**TG 18:3_36:2**

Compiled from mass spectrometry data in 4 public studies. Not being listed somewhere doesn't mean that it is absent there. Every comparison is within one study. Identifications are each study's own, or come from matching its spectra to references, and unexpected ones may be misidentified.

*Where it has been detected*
- blood serum (Homo sapiens) — 1 study
- blood plasma (Homo sapiens) — 1 study
- breast cancer cell lines (Homo sapiens) — 1 study
- EO771 cells (Mus musculus) — 1 study

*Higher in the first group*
- 6 months after COVID-19 hospitalization vs healthy controls, in EDTA blood plasma of adults: 1.7x (n=28)
- palmitoleic acid (5 µM, 2 days) vs DMSO, in mouse EO771 breast cancer cells: 2.5x (n=3)